Title: Caffeic acid

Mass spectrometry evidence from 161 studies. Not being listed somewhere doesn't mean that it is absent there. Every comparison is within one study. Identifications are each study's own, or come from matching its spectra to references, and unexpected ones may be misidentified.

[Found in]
- feces (Homo sapiens) | 20 studies
- feces (Mus musculus) | 12 studies
- cecal contents (Mus musculus) | 4 studies
- leaf (Nicotiana tabacum) | 4 studies
- leaf (Camellia sinensis) | 3 studies
- urine (Homo sapiens) | 3 studies
- feces (Rattus norvegicus) | 3 studies
- hindgut (Apis mellifera) | 2 studies
- leaf (Arabidopsis thaliana) | 2 studies
- rumen fluid (Bos taurus) | 2 studies
- leaf (Ginkgo biloba) | 2 studies
- blood plasma (Homo sapiens) | 2 studies
- blood serum (Homo sapiens) | 2 studies
- colon contents (Mus musculus) | 2 studies
- grain (Oryza sativa) | 2 studies
- cecal contents (Rattus norvegicus) | 2 studies
- leaf (Solanum tuberosum) | 2 studies
- tuber (Solanum tuberosum) | 2 studies
- wine (Vitis vinifera) | 2 studies
- leaf (Amaranthus caudatus) | 1 study
- seed (Amaranthus caudatus) | 1 study
- leaf (Amaranthus cruentus) | 1 study
- abdomen (Apis mellifera) | 1 study
- root (Arabidopsis thaliana) | 1 study
- leaf (Arabidopsis thaliana with Botrytis cinerea) | 1 study
- leaf (Arabidopsis thaliana with Pseudomonas syringae) | 1 study
- root (Arachis hypogaea) | 1 study
- shoot (Arachis hypogaea) | 1 study
- grain (Avena sativa) | 1 study
- whole larva (Bombyx mori) | 1 study
- feces (Bos taurus) | 1 study
- cotyledon (Brassica napus with Leptosphaeria maculans) | 1 study
- mesophyll cells (Brassica napus) | 1 study
- root (Brassica rapa) | 1 study
- inflorescence (Cannabis sativa) | 1 study
- rumen fluid (Capra hircus) | 1 study
- seed (Chenopodium quinoa) | 1 study
- leaf (Chimonobambusa quadrangularis) | 1 study
- plant-based burger (Cicer arietinum with Beta vulgaris with Daucus carota with Allium cepa with Allium sativum with Avena sativa with Manihot esculenta) | 1 study
- fruit pith (Citrus reticulata) | 1 study
- pistil (Clematis) | 1 study
- needle (Cryptomeria fortunei) | 1 study
- leaf (Cucumis sativus) | 1 study
- seedling (Cunila menthoides) | 1 study
- leaf (Epimedium brevicornu) | 1 study
- leaf (Epimedium brevicornu with Aspergillus cristatus) | 1 study
- floral nectar (Eriobotrya japonica) | 1 study
- honey (Eriobotrya japonica) | 1 study
- feces (Felis catus) | 1 study
- root (Fragaria x ananassa) | 1 study
- fruit (Fragaria x ananassa) | 1 study
- ileal contents (Gallus gallus) | 1 study
- cecal contents (Gallus gallus) | 1 study
- feces (Gallus gallus) | 1 study
- leaf (Glycine soja) | 1 study
- root (Gossypium hirsutum) | 1 study
- leaf (Kandelia obovata) | 1 study
- shoot (Lavandula angustifolia) | 1 study
- whole plant (Lemna aequinoctialis) | 1 study
- shoot (Lotus burttii) | 1 study
- shoot (Lotus filicaulis) | 1 study
- shoot (Lotus japonicus) | 1 study
- bud (Lycium barbarum) | 1 study
- flower bud (Malus domestica) | 1 study
- root (Monochasma savatieri) | 1 study
- duodenal contents (Mus musculus) | 1 study
- jejunal contents (Mus musculus) | 1 study
- ileal contents (Mus musculus) | 1 study
- intestinal contents (Mus musculus) | 1 study
- colonic contents (Mus musculus) | 1 study
- gut contents (Mus musculus) | 1 study
- blood serum (Mus musculus) | 1 study
- leaf (Nicotiana tabacum with Enterobacter hormaechei) | 1 study
- root (Nicotiana tabacum) | 1 study
- flower (Oldenlandia corymbosa) | 1 study
- fruit (Oldenlandia corymbosa) | 1 study
- root (Oldenlandia corymbosa) | 1 study
- stem (Oldenlandia corymbosa) | 1 study
- flower (Oldenlandia diffusa) | 1 study
- fruit (Oldenlandia diffusa) | 1 study
- leaf (Osmanthus fragrans) | 1 study
- rumen fluid (Ovis aries) | 1 study
- colonic contents (Ovis aries) | 1 study
- rhizome (Paris fargesii) | 1 study
- rhizome (Paris forrestii) | 1 study
- rhizome (Paris polyphylla) | 1 study
- rhizome (Paris polyphylla var. yunnanensis) | 1 study
- stem (Peucedanum praeruptorum) | 1 study
- leaf (Peucedanum praeruptorum) | 1 study
- flower (Peucedanum praeruptorum) | 1 study
- fruit (Peucedanum praeruptorum) | 1 study
- needle (Pinus nigra) | 1 study
- in vitro shoots (Populus nigra) | 1 study
- root (Populus tremula × Populus tremuloides) | 1 study
- callus (Rhododendron bailiense) | 1 study
- berry (Ribes nigrum) | 1 study
- fruit (Solanum lycopersicum) | 1 study
- ovary (Solanum lycopersicum) | 1 study
- shoot (Solanum tuberosum) | 1 study
- seed (Sorghum bicolor) | 1 study
- root (Sorghum bicolor) | 1 study
- colon contents (Sus scrofa) | 1 study
- feces (Sus scrofa) | 1 study
- feces (Taeniopygia guttata) | 1 study
- ear (Triticum aestivum) | 1 study
- leaf (Triticum aestivum) | 1 study
- grain (Triticum aestivum) | 1 study
- bark (Ulmus parvifolia) | 1 study
- seed (Ulmus parvifolia) | 1 study
- leaf (Vitis vinifera) | 1 study
- cane (Vitis vinifera) | 1 study
- berry (Vitis vinifera) | 1 study
- leaf (Withania somnifera) | 1 study
- leaf (Zea mays) | 1 study
- rhizosphere soil (microbial community with Salix matsudana) | 1 study
- compost (microbial community) | 1 study
- forest soil (microbial community) | 1 study
- rhizosphere soil (microbial community with Saposhnikovia divaricata) | 1 study
- rhizosphere soil (microbial community with Carthamus tinctorius) | 1 study
- fermented vegetable (microbial community with Brassica napus with Allium chrysanthum) | 1 study

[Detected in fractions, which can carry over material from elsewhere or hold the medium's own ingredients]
- root, root exudates (Glycine max) | 1 study
- root exudate (Haloxylon ammodendron) | 1 study
- urine, extracellular vesicles (Homo sapiens) | 1 study
- leaf, apoplast (Hordeum vulgare) | 1 study
- leaf, apoplast (Hordeum vulgare with Xanthomonas translucens) | 1 study
- leaf, aqueous extract (Ilex paraguariensis) | 1 study
- root, root exudates (Musa acuminata) | 1 study
- root, root exudate (Prunus persica) | 1 study
- cultured cells, culture medium (Saccharomyces cerevisiae) | 1 study
- root exudates (Zostera marina) | 1 study

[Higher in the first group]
- mature unmilled grains of Asian rice (Oryza sativa) varieties; black rice varieties vs brown rice varieties: 5.2x (n=4)
- mature unmilled grains of Asian rice (Oryza sativa) varieties; red rice varieties vs brown rice varieties: 6.2x (n=4)
- hindguts of gnotobiotic Apis mellifera carnica worker bees; BeeCom lacking Lactobacillus vs full BeeCom: 7.2x (n=8)
- leaves of 5-6-week-old Arabidopsis thaliana plants; ino80 mutant vs wild type, 0 h after inoculation: 2.2x (n=6)
- leaves of 5-6-week-old Arabidopsis thaliana plants; ino80 mutant vs wild type, 6 h after Botrytis cinerea inoculation: 2.1x (n=6)
- leaves of 5-6-week-old Arabidopsis thaliana plants; ino80 mutant vs wild type, 12 h after Botrytis cinerea inoculation: 2.2x (n=6)
- leaves of field-grown Nicotiana tabacum cv. K326 plants; 40 vs 20 days after topping, field site LF: 3.4x (n=3)
- Epimedium brevicornu leaf material for solid-state fermentation; after vs before solid-state fermentation with Aspergillus cristatus: 2.6x (n=3)
- ovaries of Solanum lycopersicum cv. Micro-Tom plants; pollinated vs unpollinated, 4 days after anthesis, wild type: 1.7x (n=6)
- ovaries of Solanum lycopersicum cv. Micro-Tom plants; procera mutant vs wild type, unpollinated, 2 days after anthesis: 1.7x (n=6)
- shoots of Lotus burttii B303 plants; NaCl up to 150 mM vs no added salt: 1.7x (n=6)
- shoots of Lotus filicaulis plants; NaCl up to 150 mM vs no added salt: 1.5x (n=6)
- shoots of hydroponically grown peanut (Arachis hypogaea cv. Luhua 14) seedlings; salt stress then 3-day recovery vs no salt: 2.9x (n=6)
- tubers of greenhouse-grown diploid potato lines; late-maturing CE3027 vs early-maturing CE3130, both not grafted: 1.9x (n=5)
- tubers of greenhouse-grown diploid potato lines; CE3027 scion vs CE3130 scion, both on CE3130 rootstock: 1.7x (n=5)
- whole plants of Lemna paucicostata (Lemna aequinoctialis) grown in liquid half-strength MS medium; 1 µM coronatine from day 0 vs untreated, harvested on day 27: 1.9x (n=4)
- whole plants of Lemna paucicostata (Lemna aequinoctialis) grown in liquid half-strength MS medium; 1 µM coronatine from day 0 vs untreated, harvested on day 32: 2.3x (n=4)

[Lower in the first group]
- duodenal contents of male C57BL/6 mice; 30% alcohol (8 weeks) vs no alcohol: 2.9x (n=6)
- embryos of developing Juglans mandshurica fruit; 70 vs 30 days after pollination: 4.4x (n=3)
- embryos of developing Juglans mandshurica fruit; 90 vs 30 days after pollination: 30x (n=3)
- feces of adults; pulmonary tuberculosis vs healthy: 3.3x (n=13)
- Huang Suan fermented vegetable made from young rapeseed pods and Allium chrysanthum; fermentation day 5 vs day 0: 1.8x (n=3)
- Huang Suan fermented vegetable made from young rapeseed pods and Allium chrysanthum; fermentation day 10 vs day 0: 7.7x (n=3)
- Huang Suan fermented vegetable made from young rapeseed pods and Allium chrysanthum; fermentation day 15 vs day 0: 5.4x (n=3)
- Huang Suan fermented vegetable made from young rapeseed pods and Allium chrysanthum; fermentation day 20 vs day 0: 2.3x (n=3)
- fruit of cultivated strawberry (Fragaria x ananassa 'Benihoppe'); white vs full red stage, FaCMT3 mutant fruit: 6.4x (n=6)
- hindguts of gnotobiotic Apis mellifera carnica worker bees; colonized with full BeeCom vs microbiota-deprived: 16x (n=10)
- mature loquat (Eriobotrya japonica) honey made by honey bees vs floral nectar of loquat (Eriobotrya japonica); loquat honey vs loquat nectar: 1.7x (n=3)
- rhizosphere soil of flowering safflower (Carthamus tinctorius) in field plots in Yunnan; tobacco–safflower rotation at Longpan vs soybean–safflower rotation at Chenghai: 4.5x (n=6)
- rhizosphere soil of flowering safflower (Carthamus tinctorius) in field plots in Yunnan; apple orchard intercropping at Lijiang vs soybean–safflower rotation at Chenghai: 5.3x (n=6)
- tubers of greenhouse-grown diploid potato lines; CE3130 scion vs CE3027 scion, both on CE3027 rootstock: 2.4x (n=5)

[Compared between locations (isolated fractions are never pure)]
- Oldenlandia corymbosa; flower vs leaf: 1.9x higher (n=6)
- Oldenlandia diffusa; flower vs leaf: 1.8x higher (n=6)
- Oldenlandia corymbosa; fruit vs flower: 7.2x higher (n=6)
- Oldenlandia diffusa; fruit vs flower: 12x higher (n=6)
- Oldenlandia diffusa; leaf vs root: 1.9x higher (n=6)
- Peucedanum praeruptorum; root vs leaf, vegetative stage: 2.9x lower (n=3)